Title: Polar metabolites of Thalassiosira pseudonana across cobalamin supply and light level

The diatom Thalassiosira pseudonana CCMP1335 was grown in a two-by-two design: cobalamin (vitamin B12)-replete or cobalamin-limited medium, under low or saturating light. Polar metabolites were extracted from filtered exponential-phase cells and measured by HILIC positive-mode LC-MS. T. pseudonana requires B12 for its methionine synthase, which regenerates methionine and, through it, S-adenosylmethionine, the cell's main methyl donor.

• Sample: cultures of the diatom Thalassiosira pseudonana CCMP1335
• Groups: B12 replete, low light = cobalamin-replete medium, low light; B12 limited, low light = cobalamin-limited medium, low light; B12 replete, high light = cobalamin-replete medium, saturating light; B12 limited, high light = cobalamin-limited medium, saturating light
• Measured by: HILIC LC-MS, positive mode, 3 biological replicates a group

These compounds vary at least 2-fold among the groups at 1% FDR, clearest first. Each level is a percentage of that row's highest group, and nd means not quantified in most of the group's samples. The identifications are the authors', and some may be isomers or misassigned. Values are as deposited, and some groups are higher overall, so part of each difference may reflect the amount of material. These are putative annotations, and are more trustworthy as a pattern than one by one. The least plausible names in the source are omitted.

metabolite	B12 replete, low light	B12 limited, low light	B12 replete, high light	B12 limited, high light
Dimethylsulfoniopropionate	29	6	100	10
S-Adenosylhomocysteine	8	81	11	100
Lysine	20	29	100	20
N,N'-Diacetylchitobiose	65	100	5	12
Betaine	70	51	100	15
Trigonelline	34	27	100	60
Arginine	46	73	27	100
Choline	25	100	48	50
Proline	36	51	61	100
Homoserine	73	42	100	43
Glutamine	100	46	57	45
Asparagine	61	100	49	95

S-adenosylhomocysteine stays low in both replete groups and peaks in the two cobalamin-limited groups. DMSP, lysine, betaine, trigonelline and homoserine all peak in replete cells under saturating light, while arginine and proline peak in limited cells under saturating light.